Title: Fission yeast anionic metabolites after 60 minutes of nitrogen starvation compared with unstarved cells

Log-phase wild-type Schizosaccharomyces pombe was transferred from EMM2 minimal medium to the same medium lacking ammonium chloride. Cells sampled one hour later were compared with cells taken before the transfer. Trehalose is a storage and stress-protective sugar made from UDP-glucose, and 2-oxoglutarate is the acceptor of ammonium in glutamate synthesis.

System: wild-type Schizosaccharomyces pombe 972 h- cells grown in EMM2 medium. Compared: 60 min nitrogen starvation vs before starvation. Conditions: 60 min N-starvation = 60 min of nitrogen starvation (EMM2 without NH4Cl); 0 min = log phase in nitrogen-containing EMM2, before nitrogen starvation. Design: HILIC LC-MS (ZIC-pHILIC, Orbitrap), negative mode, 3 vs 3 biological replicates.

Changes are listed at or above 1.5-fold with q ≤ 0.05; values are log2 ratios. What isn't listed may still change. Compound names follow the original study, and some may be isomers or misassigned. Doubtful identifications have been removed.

Of 27 compounds tested, 10 were higher and 5 lower in “60 min N-starvation” than in “0 min”.

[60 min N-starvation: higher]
  Trehalose | +6.4
  2-Oxoglutaric acid | +4.8
  Succinic acid | +3.8
  UDP-N-acetylglucosamine | +2.6
  CTP | +2.0
  Arabitol | +1.8
  UMP | +1.8
  CDP | +1.8
  UTP | +1.5
  GDP-glucose | +0.9

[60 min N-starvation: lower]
  UDP | -1.3
  Xanthosine | -1.0
  AMP | -1.0
  UDP-glucose | -0.9

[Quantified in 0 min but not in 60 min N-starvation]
  5'-Phosphoribosyl-N-formylglycinamide | 3/3 replicates

Trehalose is the largest change, about 87-fold higher, while its precursor UDP-glucose is roughly halved. 2-Oxoglutarate and succinate remain strongly raised, and UDP-N-acetylglucosamine, CTP, CDP, UMP and UTP are higher, though UDP falls. The purine intermediate formylglycinamide ribonucleotide is not detected after an hour of starvation.